Metabolites of Escherichia coli clinical isolate MS14384 after exposure to pooled human serum versus RPMI 1640 medium

Cells of a clinical Escherichia coli isolate from a sepsis pathogen collection were grown overnight in rich broth, pelleted and resuspended either in pooled human serum or in RPMI 1640 cell-culture medium for 2 h. The serum exposure mimics the conditions a bacterium meets in the bloodstream during sepsis. Cells were quenched in cold saline buffer, washed, extracted with cold methanol–water, and analysed by targeted GC-MS/MS of derivatized metabolites.

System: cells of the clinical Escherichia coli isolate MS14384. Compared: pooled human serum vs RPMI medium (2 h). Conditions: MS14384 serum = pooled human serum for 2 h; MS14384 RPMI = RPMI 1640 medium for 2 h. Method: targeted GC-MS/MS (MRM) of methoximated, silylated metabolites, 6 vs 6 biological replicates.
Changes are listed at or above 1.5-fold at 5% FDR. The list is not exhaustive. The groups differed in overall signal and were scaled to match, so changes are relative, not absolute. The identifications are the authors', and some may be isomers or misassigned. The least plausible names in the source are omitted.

Of 97 compounds tested, 2 were higher and 3 lower in “MS14384 serum” than in “MS14384 RPMI”.

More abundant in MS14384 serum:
- Glutaric acid: 3.9×, 6/6 agree, q=0.01
- Oleic acid: 2.5×, 6/6 agree, q=0.03

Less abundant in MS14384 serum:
- beta-Alanine: 13×, 6/6 agree, q=0.01
- Erythritol: 7.1×, 6/6 agree, q=0.01
- 4-Hydroxybenzoic acid: 4×, 6/6 agree, q=0.01

A handful of the measured metabolites differ significantly between the two conditions. Oleic acid is higher after serum exposure, which fits uptake of long-chain fatty acids that serum supplies. Although cells were washed, some carry-over of serum components into the cell pellet cannot be ruled out.